Root exudate metabolites of Pseudostellaria heterophylla intercropped with Peucedanum praeruptorum at low density in hydroponic culture

Pseudostellaria heterophylla is a medicinal herb that suffers yield and quality losses under continuous monocropping. Intercropping it with another medicinal plant, Peucedanum praeruptorum, has been proposed as an ecological remedy. In this hydroponic setup, P. heterophylla was grown together with P. praeruptorum at low planting density, and the culture solution was freeze-dried and profiled by untargeted LC-MS in positive ion mode.

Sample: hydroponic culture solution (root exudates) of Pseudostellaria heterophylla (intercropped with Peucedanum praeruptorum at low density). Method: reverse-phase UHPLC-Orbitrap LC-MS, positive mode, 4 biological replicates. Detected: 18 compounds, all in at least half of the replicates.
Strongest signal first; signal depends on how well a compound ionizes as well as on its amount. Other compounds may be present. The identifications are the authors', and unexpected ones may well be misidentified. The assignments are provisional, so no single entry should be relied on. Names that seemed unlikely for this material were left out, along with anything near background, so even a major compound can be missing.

PE 16:0_18:2; Adenosine; Cytidine; LPC 18:3; Leu-Pro; gamma-Glu-Leu; Vomifoliol; 5'-Methylthioadenosine; Ala-Leu; Tryptophan; His-Pro; Guanine; gamma-Glu-Phe; Pantothenic acid; Adenine; Indole-3-carboxaldehyde; Glutamic acid; AMP.

Because both species share the culture solution, the profile combines exudates from P. heterophylla and P. praeruptorum. Adenosine, cytidine and other nucleosides and nucleobases feature prominently, together with a phospholipid, dipeptides such as Leu-Pro and His-Pro, and the norisoprenoid vomifoliol. Intensities depend on ionization efficiency, so comparisons between compound classes are only approximate.